**Small molecules in human pancreatic islets from multi-organ donors (positive-mode LC-MS)**

Pancreatic islets, the clusters of hormone-producing cells that include insulin-secreting beta cells, were isolated from deceased organ donors with normal glucose control, pre-diabetes or type 2 diabetes. Their metabolites were profiled by reversed-phase liquid chromatography–mass spectrometry in positive ion mode. Donor conditions in intensive care, such as stress and drugs, can influence what is found.

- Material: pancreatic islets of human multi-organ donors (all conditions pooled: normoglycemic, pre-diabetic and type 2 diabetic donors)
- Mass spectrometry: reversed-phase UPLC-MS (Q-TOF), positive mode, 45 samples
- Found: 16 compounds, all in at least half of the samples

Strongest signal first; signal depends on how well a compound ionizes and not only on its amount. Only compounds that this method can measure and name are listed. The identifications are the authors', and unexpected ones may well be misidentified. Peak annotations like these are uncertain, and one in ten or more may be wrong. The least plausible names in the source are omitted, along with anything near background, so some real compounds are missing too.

- LPC 18:1
- LPC 16:0
- gamma-Glu-Leu
- Caffeine
- Glutathione disulfide
- Kynurenine
- LPC 16:1
- CAR 5:0
- Acetylcholine
- CAR 5:1
- CAR 5:0;OH
- LPC 18:0
- LPC 18:3
- CAR 6:0
- LPC 14:0
- LPC 20:5

Lysophosphatidylcholines lead the list, followed by the dipeptide gamma-glutamyl-leucine and caffeine; short-chain acylcarnitines also appear. Caffeine is dietary and comes from the donors rather than from islet metabolism.